Metabolites detected by GC-MS in first-morning urine of human infants with cholestasis and healthy infants

Early-morning urine was collected after an overnight fast from infants with biliary atresia, from infants with infantile hepatitis syndrome, and from healthy infants. Biliary atresia is a progressive obliteration of the bile ducts in early infancy, and infantile hepatitis syndrome is a non-obstructive cause of neonatal cholestasis that looks similar clinically. Urine was treated with urease to remove urea, extracted with methanol, then methoximated and silylated before gas chromatography–mass spectrometry. Compounds were identified by matching spectra and retention indices against reference libraries.

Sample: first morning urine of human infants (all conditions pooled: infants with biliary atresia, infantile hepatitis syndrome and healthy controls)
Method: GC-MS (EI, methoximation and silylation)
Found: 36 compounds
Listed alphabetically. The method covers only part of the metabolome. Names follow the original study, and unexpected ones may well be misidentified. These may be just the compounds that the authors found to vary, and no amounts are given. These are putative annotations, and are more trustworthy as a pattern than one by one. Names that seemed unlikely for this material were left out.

2-Aminoadipic acid; 3,4-Dihydroxybutyric acid; 3-Hydroxypropionic acid; Adenine; Alanine; Asparagine; Citric acid; Cystine; Ethanolamine; Galactonic acid; Glucuronic acid; Glutamine; Glycine; Guanidoacetic acid; Guanosine; Histidine; Hydroxyphenyllactic acid; Leucine; Lysine.
Mannitol; myo-Inositol; N-Acetylmannosamine; Ornithine; Palmitic acid; Picolinic acid; Pyroglutamic acid; Ribitol; Ribose; Serine; Tartaric acid; Tartronic acid; Threonine; trans-4-Hydroxyproline; Tryptophan; Tyrosine; Uric acid.

Most of the compounds are amino acids, organic acids, sugars and sugar alcohols that are commonly excreted in urine, together with tryptophan and tyrosine breakdown products such as picolinic acid and hydroxyphenyllactic acid. Sick infants received formula, lactose-free or hydrolysed-protein milk, while healthy infants were breast- or formula-fed, so diet-derived compounds such as mannitol or tartaric acid may reflect feeding rather than disease. Urea is removed during sample preparation and so would not be expected in the list.